## Isovalerylglycine

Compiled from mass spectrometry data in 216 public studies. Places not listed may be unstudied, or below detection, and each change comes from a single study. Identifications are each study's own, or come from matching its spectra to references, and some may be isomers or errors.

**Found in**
blood serum (Mus musculus)	39 studies
feces (Mus musculus)	20 studies
blood plasma (Homo sapiens)	19 studies
liver (Mus musculus)	18 studies
blood serum (Homo sapiens)	14 studies
feces (Homo sapiens)	10 studies
urine (Homo sapiens)	9 studies
blood plasma (Mus musculus)	9 studies
blood serum (Rattus norvegicus)	9 studies
blood plasma (Bos taurus)	4 studies
cecal contents (Mus musculus)	4 studies
colon contents (Mus musculus)	4 studies
blood plasma (Rattus norvegicus)	4 studies
heart (Mus musculus)	3 studies
blood serum (Ovis aries)	3 studies
blood serum (Sus scrofa)	3 studies
rumen fluid (Bos taurus)	2 studies
blood serum (Bos taurus)	2 studies
blood serum (Capra hircus)	2 studies
cecal contents (Gallus gallus)	2 studies
saliva (Homo sapiens)	2 studies
quadriceps muscle (Mus musculus)	2 studies
liver (Bos grunniens)	1 study
jejunum (Bos grunniens)	1 study
jejunum (Bos grunniens with Escherichia coli)	1 study
jejunum (Bos grunniens with Escherichia coli with Pediococcus pentosaceus)	1 study
liver (Bos taurus)	1 study
feces (Bos taurus)	1 study
milk (Bos taurus)	1 study
blood plasma (Capra hircus)	1 study
whole body (Drosophila melanogaster)	1 study
blood serum (Felis catus)	1 study
feces (Felis catus)	1 study
HEK293 cells (Homo sapiens)	1 study
liver (Homo sapiens)	1 study
HCCLM3 cells (Homo sapiens)	1 study
bronchoalveolar lavage fluid (Homo sapiens)	1 study
seminal plasma (Homo sapiens)	1 study
skin (Homo sapiens)	1 study
patient-derived xenograft tumor (Homo sapiens with Mus musculus)	1 study
breast tumor (Homo sapiens)	1 study
Panc 10.05 cells (Homo sapiens)	1 study
heart left ventricle (Mus musculus)	1 study
feces (Mus musculus with Rhizopus microsporus)	1 study
colon (Mus musculus)	1 study
feces (Mus musculus with Limosilactobacillus fermentum)	1 study
4T1 tumor (Mus musculus)	1 study
gastrocnemius muscle (Mus musculus)	1 study
subcutaneous adipose tissue (Mus musculus)	1 study
lung (Mus musculus)	1 study
stomach (Mus musculus)	1 study
kidney (Mus musculus)	1 study
skeletal muscle (Mus musculus)	1 study
visceral white adipose tissue (Mus musculus)	1 study
prostate (Mus musculus)	1 study
placenta (Mus musculus)	1 study
fetal serum (Mus musculus)	1 study
blood serum (Mus musculus with Babesia microti)	1 study
longissimus dorsi muscle (Oryctolagus cuniculus)	1 study
blood plasma (Ovis aries)	1 study
rumen fluid (Ovis aries)	1 study
colonic contents (Ovis aries)	1 study
liver (Rattus norvegicus)	1 study
colon (Rattus norvegicus)	1 study
cecal content (Rattus norvegicus)	1 study
esophagus (Rattus norvegicus)	1 study
feces (Rattus norvegicus)	1 study
kidney (Rattus norvegicus)	1 study
urine (Rattus norvegicus)	1 study
cecal content (Sus scrofa)	1 study
blood plasma (Sus scrofa)	1 study
cervix (Sus scrofa)	1 study
endometrium (Sus scrofa)	1 study
jejunum (Sus scrofa)	1 study
placenta (Sus scrofa)	1 study
milk (Sus scrofa)	1 study
feces (Sus scrofa)	1 study
heart (Sus scrofa)	1 study
ileum (Sus scrofa)	1 study

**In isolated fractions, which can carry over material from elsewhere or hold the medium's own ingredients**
cultured cells, culture medium (Enterococcus faecalis)	1 study
cultured cells, culture medium (Morganella morganii)	1 study
cultured cells, culture medium (Proteus mirabilis)	1 study
cultured cells, culture medium (Providencia stuartii)	1 study

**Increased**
experimental NEC vs healthy control, in blood serum of 13-day-old neonatal mice: 1.6× (n=4)
lactating cows vs heifers, both under normal conditions, in blood serum of Holstein dairy cattle: 1.5× (n=6)
Babesia microti infection, 9 days vs non-infected, in serum of female BALB/c mice: 1.6× (n=8)
calorie restriction (fasted overnight) vs ad libitum feeding (not fasted), in blood serum of 87-week-old female C57BL/6J mice: 4.7× (n=8)
calorie restriction in two meals (fasted overnight) vs ad libitum feeding (not fasted), in blood serum of 87-week-old female C57BL/6J mice: 3.4× (n=8)
4 h time-restricted feeding (fasted overnight) vs ad libitum feeding (not fasted), in blood serum of 87-week-old female C57BL/6J mice: 4.8× (n=7)
8 h time-restricted feeding (fasted overnight) vs ad libitum feeding (not fasted), in blood serum of 87-week-old female C57BL/6J mice: 3.1× (n=7)
podophyllotoxin vs control, in colonic feces of Sprague-Dawley rats: 3.1× (n=7)
podophyllotoxin (20 mg/kg/day) vs control, in kidney of Sprague-Dawley rats: 2× (n=7)
high-fat diet vs standard diet, wild type, in liver of adult male C57BL/6J mice: 1.9× (n=5)

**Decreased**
transplant recipients without GvHD (day 90) vs healthy sibling donors, in EDTA blood plasma of adults: 1.5× (n=31)
transplant recipients at acute GvHD onset vs healthy sibling donors, in EDTA blood plasma of adults: 2.3× (n=12)
Btg2 knockout vs wild type, both after hepatic ischemia-reperfusion, in liver of mice after hepatic ischemia-reperfusion: 1.7× (n=5)
Ace2 knockout vs wild type, in liver of C57BL/6J mice: 1.7× (n=5)
high-fat high-sucrose diet vs low-fat low-sucrose diet, in liver of C57BL/6 mice: 2.4× (n=8)
high sugar diet (7 days) vs control diet, both refed with glucose, in bodies (thorax and abdomen) of adult male Drosophila melanogaster (w1118CS): 2× (n=5)